## Metabolites in mature grains of Amaranthus cruentus cultivar Golden Giant

Whole mature grains of Amaranthus cruentus cultivar Golden Giant, a grain amaranth, were ground under liquid nitrogen, freeze-dried and analysed by untargeted liquid chromatography–tandem mass spectrometry. Each sample pooled grain from several plants. Compounds were matched to a library of authentic standards.

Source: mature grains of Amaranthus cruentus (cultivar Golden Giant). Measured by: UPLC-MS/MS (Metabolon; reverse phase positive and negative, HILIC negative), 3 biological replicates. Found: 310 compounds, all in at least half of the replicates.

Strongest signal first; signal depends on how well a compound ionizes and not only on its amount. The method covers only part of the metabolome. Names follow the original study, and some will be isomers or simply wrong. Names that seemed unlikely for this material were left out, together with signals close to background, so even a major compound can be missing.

1. Betaine
2. Choline
3. Trigonelline
4. Sucrose
5. PC 18:1_18:2 (tentative)
6. PC 18:1_18:1
7. Glycerophosphocholine
8. PC 16:0_18:1
9. Malic acid
10. Allantoin
11. Tryptophan
12. Glutamic acid
13. PC 18:2_18:2
14. PC 16:0_18:2
15. Raffinose
16. Isoleucine
17. Dehydrophytosphingosine (tentative)
18. Oleic acid or Vaccenic acid
19. Alanine
20. Methionine
21. Adenosine
22. Ribonic acid
23. Arginine
24. Proline
25. Aspartic acid
26. Citric acid
27. N6,N6,N6-Trimethyllysine
28. PI 16:0_18:2
29. Phenylalanine
30. Succinic acid
31. LPC 18:1
32. Valine
33. Linoleic acid
34. PI 16:0_18:1 (tentative)
35. gamma-Tocopherol or beta-Tocopherol
36. Leucine
37. Stachyose
38. Gluconic acid
39. DG 18:2_18:2 (tentative)
40. Adenine
41. PE 18:1_18:2 (tentative)
42. Lysine
43. PE 16:0_18:1
44. LPC 18:2
45. Galactonic acid
46. Mannitol or Sorbitol
47. LPC 16:0
48. PE 16:0_18:2
49. PE 18:1_18:1
50. PE 18:2_18:2 (tentative)
51. Tyrosine
52. myo-Inositol
53. Nicotinic acid
54. 4-Guanidinobutanoic acid
55. Arabonic acid or Xylonic acid
56. DG 18:1_18:2
57. Pipecolic acid
58. Asparagine
59. Pantothenic acid
60. Mannonic acid (tentative)
61. Malonic acid
62. Uridine
63. Glutamine
64. Glucose
65. 2-Pyrrolidinone
66. Threonine
67. LPC 18:2 (tentative)
68. PC 18:0_18:1
69. MG 16:0
70. PI 18:1_18:2 (tentative)
71. Glycerophosphoinositol (tentative)
72. Galactinol
73. MG 18:1
74. PG 16:0_18:1
75. MGDG 18:2_18:2 (tentative)
76. Threonic acid
77. Phosphate
78. Methyl phosphate
79. Nicotinic acid riboside
80. PG 16:0_18:2
81. Serine
82. PI 18:1_18:1
83. Erythronic acid (tentative)
84. Glycine
85. DG 16:0_18:2 (tentative)
86. Pentonic acid (tentative)
87. LPE 18:2 (tentative)
88. alpha-Tocopherol
89. Digalactosylglycerol (tentative)
90. DGDG 18:2_18:2 (tentative)
91. Pyroglutamic acid
92. Lyxonic acid
93. PI 18:2_18:2 (tentative)
94. Phytosphingosine
95. Sphingadienine
96. Stachydrine
97. Glyceric acid
98. Methionine sulfoxide
99. 2-Hydroxybehenic acid
100. Pyridoxal
101. Glycerophosphoglycerol
102. MG 18:2
103. Sulfate (tentative)
104. Cytidine
105. 4-Pyridoxic acid
106. LPE 18:1
107. 13-HODE or 9-HODE
108. PC 16:0_16:0
109. Phosphocholine
110. Oleoyl ethanolamide
111. PC 16:0_16:1 (tentative)
112. Aconitic acid
113. PG 18:1_18:2 (tentative)
114. Arabitol or Xylitol
115. Glutamic acid 5-methyl ester
116. Kynurenic acid
117. beta-Alanine
118. Glycerophosphoethanolamine
119. PA 18:2_18:2 (tentative)
120. Pyridoxamine
121. N,N-Dimethyl-5-aminovaleric acid
122. LPE 16:0
123. Guanosine
124. 3-Hydroxy-3-methylglutaric acid
125. DG 18:1_18:1 (tentative)
126. Glutathione
127. PI 18:0_18:1 (tentative)
128. Histidine
129. LPI 18:1
130. Glycerol
131. Tryptamine
132. 2-Isopropylmalic acid
133. LPI 16:0
134. 2-Hydroxypalmitic acid
135. 2,6-Dihydroxybenzoic acid
136. Oxalic acid
137. Methylsuccinic acid
138. PA 16:0_18:2 (tentative)
139. FA 18:3
140. Cytosine
141. Fumaric acid
142. Guanine
143. MGDG 18:2_18:3 (tentative)
144. Methyl glucopyranoside
145. Xanthosine
146. LPI 18:2 (tentative)
147. PC 18:2_18:3 (tentative)
148. Fructose
149. Octadecenedioic acid
150. delta-Tocopherol
151. Thioproline
152. PC 18:1_20:1 (tentative)
153. Pyridoxine
154. LPC 18:1 (tentative)
155. Dimethylethanolamine
156. Xanthine
157. DGDG 16:0_18:2 (tentative)
158. PS 16:0_18:2
159. 2-Oxoglutaric acid
160. N6,N6-Dimethyllysine
161. 12,13-DiHOME
162. Allantoic acid
163. N-Methylproline
164. PG 18:1_18:1
165. LPC 18:0
166. DGDG 18:2_18:3 (tentative)
167. Maltitol or Lactitol or Cellobiitol or Palatinitol
168. LPE 18:1 (tentative)
169. DG 18:2_18:3 (tentative)
170. Urea
171. 1-Methyladenosine
172. Carotene diol
173. gamma-Glu-Cys
174. N5-Acetylornithine
175. DG 16:0_18:1 (tentative)
176. Linoleoyl ethanolamide
177. MGDG 16:0_18:2 (tentative)
178. N-Acetylproline
179. Saccharopine
180. PE 18:0_18:1
181. 3-Hydroxyhexadecanoic acid
182. N-Acetylglucosamine or N-Acetylgalactosamine
183. Maleic acid
184. MGDG 18:3_18:3 (tentative)
185. Indole-3-carboxaldehyde
186. Quinic acid
187. Dimethylglycine
188. 2-Hydroxy-3-methylbutyric acid
189. Ornithine
190. Trehalose
191. 1-Methyladenine
192. Palmitoylethanolamide
193. N-Monomethylarginine
194. LPI 18:1 (tentative)
195. 3-Hydroxymyristic acid
196. Sphinganine
197. Imidazoleacetic acid
198. Hexadecanedioic acid
199. 9,10-DiHOME
200. Glutathione disulfide
201. Hypotaurine
202. LPG 18:1 (tentative)
203. Citrulline
204. Cysteine
205. 4-Methyl-5-thiazoleethanol
206. DGDG 18:3_18:3
207. Nicotianamine
208. Kynurenine
209. 2-Hydroxyeicosanoic acid (tentative)
210. 3-Aminoisobutyric acid
211. N-Acetylarginine
212. LPG 16:0 (tentative)
213. 5'-Methylthioadenosine
214. 2-Hydroxyglutaric acid
215. Cer 18:0;O3/16:0
216. PE 18:2_18:3 (tentative)
217. Heme
218. 2-Methylcitric acid or Homocitric acid
219. N-Acetylserine
220. Glutaric acid
221. Deoxyadenosine
222. PC 16:0_18:2;O (tentative)
223. 3-Methylglutaconic acid
224. DG 18:0_18:2 (tentative)
225. PE 16:0_16:1 (tentative)
226. Valine betaine
227. 4-Amino-5-hydroxymethyl-2-methylpyrimidine
228. N6-Methyladenosine
229. Thymidine
230. 7-Methylguanine
231. Azelaic acid
232. DG 16:0_18:3 (tentative)
233. 2-Hydroxyadipic acid
234. Pseudouridine
235. Orotic acid
236. S-Adenosylhomocysteine
237. 2,3-Dihydroxy-2-methylbutanoic acid
238. PC 16:0_18:0
239. Inositol 1-phosphate
240. Cysteine-glutathione disulfide
241. Lys-Ala
242. AMP
243. Anthranilic acid
244. 3-Hydroxyadipic acid
245. Methyl indole-3-acetate
246. LPC 16:0 (tentative)
247. Pyroglutamylvaline
248. FA 22:1
249. Pi-Methylimidazoleacetic acid
250. N-Acetylalanine
251. FA 20:2
252. LPG 18:2 (tentative)
253. LPI 18:0
254. Glycerol 3-phosphate
255. FA 14:2 (tentative)
256. Dihydrouridine
257. Verbascose
258. Fructoselysine
259. LPS 18:2 (tentative)
260. 4-Hydroxycinnamic acid
261. Guanidoacetic acid
262. Pyroglutamylalanine (tentative)
263. Benzoic acid
264. Hyperoside
265. N-Acetylglutamic acid
266. LPA 18:1
267. 5-Methyluridine
268. 2,3-Dihydroxyisovaleric acid
269. PC 16:1_18:3 (tentative)
270. Octadecadienedioic acid (tentative)
271. Tyramine
272. LPC 20:1 (tentative)
273. S-Methylglutathione
274. Docosanedioic acid
275. 4-Hydroxybenzoic acid
276. Gly-Val
277. Ferulic acid
278. 5-Hydroxylysine
279. LPC 14:0
280. LPC 18:3 (tentative)
281. LPC 16:1 (tentative)
282. 5-Methylthioribose (tentative)
283. Inosine
284. Agmatine
285. 3-Indoleglyoxylic acid
286. PC 14:0_16:0
287. PE 16:0_16:0 (tentative)
288. Gly-Leu
289. N-Acetylglutamine
290. Indole-3-carboxylic acid
291. 2'-O-Methyluridine
292. Leu-Gly
293. Imidazolelactic acid
294. N6-Carbamoylthreonyladenosine
295. N6-Acetyllysine
296. gamma-Glu-Ala
297. Deoxyuridine
298. N-Acetylmethionine
299. Thiamine
300. 3-Amino-2-piperidone
301. Uric acid
302. N-Acetylasparagine
303. N-Acetylputrescine
304. 3-(3-Amino-3-carboxypropyl)uridine (tentative)
305. N6-Methyllysine
306. Abscisic acid
307. Oxindole-3-acetic acid
308. Ile-Gly
309. Galactosylglycerol
310. N-Acetylphenylalanine

Glycine betaine is the strongest signal, followed by choline, trigonelline and sucrose. Phosphatidylcholines with oleoyl and linoleoyl chains, glycerophosphocholine, malate and allantoin are also near the top, as is the raffinose-family sugar raffinose. Intensities are not corrected for differences in ionization between compounds.